**Ser-Glu**

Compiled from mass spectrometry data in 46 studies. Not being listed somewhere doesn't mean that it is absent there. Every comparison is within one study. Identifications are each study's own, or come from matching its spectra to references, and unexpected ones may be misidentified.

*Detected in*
* feces (Mus musculus)  7 studies
* feces (Homo sapiens)  3 studies
* liver (Mus musculus)  2 studies
* colon contents (Mus musculus)  2 studies
* intestinal contents (Acrossocheilus fasciatus)  1 study
* salivary gland (Aedes aegypti)  1 study
* midgut (Bombyx mori)  1 study
* CHO cells (Cricetulus griseus)  1 study
* intestinal contents (Cyprinus carpio)  1 study
* brain (Eleutheronema tetradactylum)  1 study
* intestine (Eleutheronema tetradactylum)  1 study
* cultured cells (Escherichia coli)  1 study
* intestinal contents (Gallus gallus)  1 study
* cecal contents (Gallus gallus)  1 study
* cecum (Gallus gallus)  1 study
* A549 cells (Homo sapiens)  1 study
* saliva (Homo sapiens)  1 study
* A2780/DDP cells (Homo sapiens)  1 study
* feces (Mus musculus with Rhizopus microsporus)  1 study
* cecal contents (Mus musculus)  1 study
* colon (Mus musculus)  1 study
* blood plasma (Mus musculus)  1 study
* colonic contents (Mus musculus)  1 study
* intestinal contents (Mus musculus)  1 study
* intestinal contents (Mus musculus with Escherichia coli)  1 study
* longissimus dorsi muscle (Oryctolagus cuniculus)  1 study
* longissimus dorsi muscle (Ovis aries)  1 study
* rhizome (Paris fargesii)  1 study
* rhizome (Paris forrestii)  1 study
* gill (Penaeus vannamei)  1 study
* feces (Rattus norvegicus)  1 study
* cecal contents (Rattus norvegicus)  1 study
* cultured cells (Salmonella enterica)  1 study
* intestine (Seriola dumerili)  1 study
* intestinal contents (Siniperca chuatsi)  1 study

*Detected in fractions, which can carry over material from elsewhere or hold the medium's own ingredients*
* cell suspension culture, soluble fraction (Arabidopsis thaliana)  1 study
* cultured cells, culture medium (Enterococcus faecium)  1 study
* cultured cells, culture medium (Lacticaseibacillus rhamnosus)  1 study
* cultured cells, culture medium (Limosilactobacillus fermentum)  1 study
* cultured cells, culture medium (Rhizopus microsporus)  1 study

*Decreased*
* Newcastle disease virus infection (MOI 3, 24 h) vs mock — human A549 lung carcinoma cells — 2.1× (n=5)